== Tauro-omega-muricholic acid ==

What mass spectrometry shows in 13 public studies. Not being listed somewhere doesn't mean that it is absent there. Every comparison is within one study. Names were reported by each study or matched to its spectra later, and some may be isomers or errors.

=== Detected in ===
  blood serum (Mus musculus) | 4 studies
  feces (Mus musculus) | 2 studies
  cecal contents (Mus musculus) | 2 studies
  meconium (Homo sapiens) | 1 study
  feces (Homo sapiens) | 1 study
  bile (Mus musculus) | 1 study
  liver (Mus musculus) | 1 study
  liver (Rattus norvegicus) | 1 study
  ileal contents (Rattus norvegicus) | 1 study
  jejunal contents (Sus scrofa) | 1 study
  jejunal contents (Sus scrofa with Limosilactobacillus reuteri) | 1 study

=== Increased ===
  constant light vs normal light, both on a Western diet [gallbladder bile of mice fed a Western diet]: 2× (n=3)
  high-fat diet vs normal diet, 6 days [caecal content of male C57BL/6J mice]: 4.9× (n=5)
  NAFLD-inducing high-fat diet vs normal diet [feces of mice]: 4.9× (n=6)
  phytosterols (500 mg/kg/day, 13 weeks) vs vehicle, both on a high-fat diet [liver of male Sprague-Dawley rats with high-fat diet-induced hyperlipidemia]: 210× (n=6)

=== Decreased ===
  prior calorie restriction vs prior chow diet, both followed by 4 weeks of high-fat diet [cecal contents of male C57BL/6J mice]: 3.4× (n=8)
  cholestatic jaundice vs healthy [feces of human infants]: 4.4× (n=16)
  cholestatic jaundice vs impaired hepatic function [feces of human infants]: 11× (n=25)
  high-fat diet vs chow diet (12 weeks) [liver of male C57BL/6J mice]: 2.7× (n=8)